**PC 16:0_16:0**

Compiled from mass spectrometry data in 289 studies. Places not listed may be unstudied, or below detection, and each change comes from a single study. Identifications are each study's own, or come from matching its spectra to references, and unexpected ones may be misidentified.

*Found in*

* blood serum (Homo sapiens)  22 studies
* blood plasma (Homo sapiens)  20 studies
* blood serum (Mus musculus)  19 studies
* liver (Mus musculus)  16 studies
* blood serum (Rattus norvegicus)  9 studies
* heart (Mus musculus)  8 studies
* feces (Homo sapiens)  7 studies
* brain (Mus musculus)  7 studies
* feces (Mus musculus)  5 studies
* breast milk (Homo sapiens)  4 studies
* colon contents (Mus musculus)  3 studies
* cecal contents (Mus musculus)  3 studies
* colon (Mus musculus)  3 studies
* gastrocnemius muscle (Mus musculus)  3 studies
* intestinal contents (Mus musculus)  3 studies
* blood plasma (Mus musculus)  3 studies
* blood serum (Sus scrofa)  3 studies
* blood serum (Bos taurus)  2 studies
* cultured cells (Candida albicans)  2 studies
* head (Drosophila melanogaster)  2 studies
* blood serum (Gallus gallus)  2 studies
* HCT116 cells (Homo sapiens)  2 studies
* MDA-MB-231 cells (Homo sapiens)  2 studies
* lung (Mus musculus)  2 studies
* striatum (Mus musculus)  2 studies
* skeletal muscle (Mus musculus)  2 studies
* cerebral cortex (Mus musculus)  2 studies
* quadriceps muscle (Mus musculus)  2 studies
* grain (Oryza sativa)  2 studies
* blood plasma (Rattus norvegicus)  2 studies
* liver (Rattus norvegicus)  2 studies
* blood plasma (Sus scrofa)  2 studies
* seed (Amaranthus caudatus)  1 study
* seed (Amaranthus cruentus)  1 study
* seed (Amaranthus hypochondriacus)  1 study
* hemolymph (Apis mellifera)  1 study
* coelomic fluid (Azumapecten farreri)  1 study
* whole organism (Caenorhabditis elegans)  1 study
* blood plasma (Canis lupus familiaris)  1 study
* liver (Canis lupus familiaris)  1 study
* lung (Canis lupus familiaris)  1 study
* lung (Canis lupus familiaris with Toxocara canis)  1 study
* blood plasma (Capra hircus)  1 study
* semen (Capra hircus)  1 study
* rumen fluid (Capra hircus)  1 study
* blood serum (Capra hircus)  1 study
* uterus (Capra hircus)  1 study
* sperm (Crassostrea gigas)  1 study
* oocytes (Crassostrea gigas)  1 study
* CHO-K1 GS cells (Cricetulus griseus)  1 study
* CHO-K1 cells (Cricetulus griseus)  1 study
* CHO-S cells (Cricetulus griseus)  1 study
* CHO-DXB11 cells (Cricetulus griseus)  1 study
* hindgut (Cyprinus carpio)  1 study
* hindgut (Cyprinus carpio with Aeromonas hydrophila)  1 study
* larva (Danio rerio)  1 study
* kidney marrow (Danio rerio)  1 study
* whole adult (Drosophila melanogaster)  1 study
* whole body (Drosophila melanogaster)  1 study
* liver (Eleutheronema tetradactylum)  1 study
* cultured cells (Emiliania huxleyi)  1 study
* cultured cells (Emiliania huxleyi with Emiliania huxleyi virus)  1 study
* epidermis (Epinephelus fuscoguttatus x Epinephelus lanceolatus)  1 study
* feces (Felis catus)  1 study
* blood plasma (Gallus gallus)  1 study
* blood plasma (Gallus gallus with Mycoplasma synoviae)  1 study
* cecal contents (Gallus gallus)  1 study
* peripheral blood mononuclear cells (Homo sapiens)  1 study
* Ect1/E6E7 cells (Homo sapiens)  1 study
* HEK293 cells (Homo sapiens)  1 study
* blood (Homo sapiens)  1 study
* nasal cavity (Homo sapiens)  1 study
* HL-60 cells (Homo sapiens)  1 study
* NCI-H2452 cells (Homo sapiens)  1 study
* nasal lavage fluid (Homo sapiens)  1 study
* HEK293T cells (Homo sapiens)  1 study
* colostrum (Homo sapiens)  1 study
* colorectal tumor (Homo sapiens)  1 study
* breast cancer xenograft (Homo sapiens with Mus musculus)  1 study
* breast cancer xenograft (Homo sapiens with Mus musculus with Gallus gallus)  1 study
* LIM1215 cells (Homo sapiens)  1 study
* stomach (Homo sapiens)  1 study
* NCI-H460 cells (Homo sapiens)  1 study
* HEC-1-B cells (Homo sapiens)  1 study
* left atrial appendage (Homo sapiens)  1 study
* tear fluid (Homo sapiens)  1 study
* seminal plasma (Homo sapiens)  1 study
* platelets (Homo sapiens)  1 study
* N/TERT-1 cells (Homo sapiens)  1 study
* 786-O xenograft tumor (Homo sapiens with Mus musculus)  1 study
* kidney (Homo sapiens)  1 study
* vitreous humor (Homo sapiens)  1 study
* SH-SY5Y cells (Homo sapiens)  1 study
* gastric cancer cell lines (Homo sapiens)  1 study
* AGS cells (Homo sapiens with Helicobacter pylori)  1 study
* AGS cells (Homo sapiens with Helicobacter pylori with Latilactobacillus sakei)  1 study
* AGS cells (Homo sapiens)  1 study
* H1975 cells (Homo sapiens)  1 study
* bronchial epithelial lining fluid (Homo sapiens)  1 study
* sputum (Homo sapiens)  1 study
* Ramos cells (Homo sapiens)  1 study
* saliva (Homo sapiens)  1 study
* urine (Homo sapiens)  1 study
* B cells (Homo sapiens)  1 study
* B cells (Homo sapiens with Human gammaherpesvirus 4)  1 study
* PC-3M cells (Homo sapiens)  1 study
* lung (Homo sapiens)  1 study
* skin (Homo sapiens)  1 study
* patient-derived xenograft tumor (Homo sapiens with Mus musculus)  1 study
* breast tumor (Homo sapiens)  1 study
* meconium (Homo sapiens)  1 study
* leukocytes (Homo sapiens)  1 study
* blood plasma (Homo sapiens with Trypanosoma brucei)  1 study
* red blood cells (Homo sapiens)  1 study
* gingiva (Homo sapiens)  1 study
* oropharynx (Homo sapiens)  1 study
* uterine fluid (Homo sapiens)  1 study
* meningioma (Homo sapiens)  1 study
* MCF-7 cells (Homo sapiens)  1 study
* HepG2 cells (Homo sapiens)  1 study
* glioblastoma xenograft (Homo sapiens with Mus musculus)  1 study
* regulatory T cells (Homo sapiens)  1 study
* colorectum (Homo sapiens)  1 study
* OVCAR-8 cells (Homo sapiens)  1 study
* 786-O cells (Homo sapiens)  1 study
* follicular fluid (Homo sapiens)  1 study
* cerebral cortex (Homo sapiens)  1 study
* corpus callosum (Homo sapiens)  1 study
* PANC-1 cells (Homo sapiens)  1 study
* SW1990 cells (Homo sapiens)  1 study
* pancreas (Homo sapiens)  1 study
* Panc 10.05 cells (Homo sapiens)  1 study
* breast cancer cell lines (Homo sapiens)  1 study
* ISE6 cells (Ixodes scapularis with Anaplasma phagocytophilum)  1 study
* ISE6 cells (Ixodes scapularis with Borrelia burgdorferi)  1 study
* hepatopancreas (Macrobrachium rosenbergii)  1 study
* intestinal contents (Micropterus salmoides)  1 study
* bone marrow mesenchymal stromal cells (Mus musculus)  1 study
* duodenal contents (Mus musculus)  1 study
* jejunal contents (Mus musculus)  1 study
* ileal contents (Mus musculus)  1 study
* EO771 cells (Mus musculus)  1 study
* cancer-associated adipocytes (Mus musculus)  1 study
* sperm (Mus musculus)  1 study
* bone marrow-derived osteoclasts (Mus musculus)  1 study
* RAW264.7 cells (Mus musculus)  1 study
* jejunum (Mus musculus)  1 study
* medial prefrontal cortex (Mus musculus)  1 study
* tumor-associated macrophages (Mus musculus)  1 study
* skin wound (Mus musculus)  1 study
* spleen B cells (Mus musculus)  1 study
* skin (Mus musculus)  1 study
* MSIE cells (Mus musculus)  1 study
* MC3T3-E1 cells (Mus musculus)  1 study
* C2C12 cells (Mus musculus)  1 study
* hepatocytes (Mus musculus)  1 study
* left ventricle (Mus musculus)  1 study
* milk (Mus musculus)  1 study
* subcutaneous adipose tissue (Mus musculus)  1 study
* renal proximal tubule cells (Mus musculus)  1 study
* intestinal contents (Mus musculus with Escherichia coli)  1 study
* stomach (Mus musculus)  1 study
* lens (Mus musculus)  1 study
* lens fiber cells (Mus musculus)  1 study
* epididymal white adipose tissue (Mus musculus)  1 study
* visceral white adipose tissue (Mus musculus)  1 study
* CD8-positive T cells (Mus musculus)  1 study
* embryonic stem cells (Mus musculus)  1 study
* prostate (Mus musculus)  1 study
* placenta (Mus musculus)  1 study
* fetal serum (Mus musculus)  1 study
* kidney (Mus musculus)  1 study
* embryonic fibroblasts (Mus musculus)  1 study
* eye (Mus musculus)  1 study
* bone marrow-derived megakaryocytes (Mus musculus)  1 study
* megakaryocytes (Mus musculus)  1 study
* macrophages (Mus musculus)  1 study
* retina (Mus musculus)  1 study
* colon contents (Mus musculus with Trichinella spiralis)  1 study
* hippocampus (Mus musculus)  1 study
* articular cartilage (Mus musculus)  1 study
* alveolar macrophages (Mus musculus)  1 study
* blood plasma (Ovis aries)  1 study
* skeletal muscle satellite cells (Ovis aries)  1 study
* left ventricle (Papio anubis)  1 study
* brain (Rattus norvegicus)  1 study
* cecal content (Rattus norvegicus)  1 study
* esophagus (Rattus norvegicus)  1 study
* left ventricle (Rattus norvegicus)  1 study
* cardiomyocytes (Rattus norvegicus)  1 study
* cultured cells (Saccharomyces cerevisiae)  1 study
* biceps femoris muscle (Sus scrofa)  1 study
* oocytes (Sus scrofa)  1 study
* feces (Sus scrofa)  1 study
* backfat (Sus scrofa)  1 study
* milk (Sus scrofa)  1 study
* heart (Sus scrofa)  1 study
* liver (Sus scrofa)  1 study
* blubber (Tursiops truncatus)  1 study
* leaf (Vitis vinifera)  1 study
* berry (Vitis vinifera)  1 study
* supragingival dental plaque (microbial community with Homo sapiens)  1 study

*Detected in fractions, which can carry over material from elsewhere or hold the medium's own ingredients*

* cultured cells, culture medium (Acinetobacter lwoffii)  1 study
* retina, photoreceptor outer segments (Danio rerio)  1 study
* flight muscle, mitochondria (Drosophila melanogaster)  1 study
* Huh7 cells, Golgi apparatus (Homo sapiens)  1 study
* Ect1/E6E7 cells, culture medium (Homo sapiens)  1 study
* Ect1/E6E7 cells, culture medium (Homo sapiens with Acinetobacter lwoffii)  1 study
* adipocytes, culture medium (Homo sapiens)  1 study
* brain, synaptic junctions (Mus musculus)  1 study
* brain, crude synaptosomal fraction (Rattus norvegicus)  1 study
* brain, synaptosomes (Rattus norvegicus)  1 study
* brain, synaptic junctions (Rattus norvegicus)  1 study

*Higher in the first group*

* fatal vs asymptomatic COVID-19 — serum of adult COVID-19 patients without major comorbidities — 1.6x (n=16)
* liver cirrhosis vs healthy — human blood serum — 2.2x (n=26)
* day 9 vs day 2 on chick CAM, fresh fragments — human primary triple-negative breast cancer patient-derived xenograft tumour tissue — 1.6x (n=3)
* antibiotic treatment vs untreated — feces of female C57BL/6J mice — 2.5x (n=8)
* dietary Cetobacterium somerae LY-01 vs none, both on a high-fat diet — intestinal contents of largemouth bass (Micropterus salmoides) — 1.8x (n=6)
* Borrelia burgdorferi infection (1 h) vs uninfected — Ixodes scapularis ISE6 embryonic cells — quantified only in B. burgdorferi 1 h (n=4)
* esca scorched leaves vs healthy vines — leaves of field-grown Vitis vinifera 'Malvasia Fina' vines — 2.8x (n=6)
* esca scorched vs chlorotic leaves — leaves of field-grown Vitis vinifera 'Malvasia Fina' vines — 1.8x (n=6)
* FSG67 vs DMSO vehicle, both 7 days with thrombopoietin — megakaryocytes from bone marrow of C57BL/6J mice — 4.4x (n=3)
* chronic venous ulcer edge vs unwounded skin — skin biopsies from the lower leg of older human adults — 1.6x (n=9)

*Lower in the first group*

* co-culture with A. lwoffii vs cells alone (18 h) — culture medium of human ECT1/E6E7 cervical epithelial cells co-cultured with Acinetobacter lwoffii vs culture medium of human ECT1/E6E7 cervical epithelial cells — 2.3x (n=6)
* TOFA (8 h) vs DMSO — SV40 large T-immortalized mouse embryonic fibroblasts — 2.1x (n=3)
* TOFA plus erastin vs erastin alone (8 h) — SV40 large T-immortalized mouse embryonic fibroblasts — 2.3x (n=3)
* second vs first sampling time point (about 3 weeks later) — flash-frozen stool of human infants admitted to neonatal intensive care — 3.8x (n=16)
* methionine-choline deficient diet vs control diet — liver of mice — 1.7x (n=6)
* day 7 thrombopoietin culture vs freshly isolated day 0 — megakaryocytes from bone marrow of C57BL/6J mice — 1.6x (n=3)
* 2 mM butyrate (2 days) vs untreated — immortalized mouse small intestinal epithelial (MSIE) cells — 1.8x (n=4)
* Hi-MYC vs wild type, both on control diet — dorsolateral prostate lobes of 24-week-old FVB mice — 1.6x (n=6)
* 1 µM IKE vs DMSO (24 h) — human SU-DHL-6 diffuse large B cell lymphoma cells — 1.5x (n=3)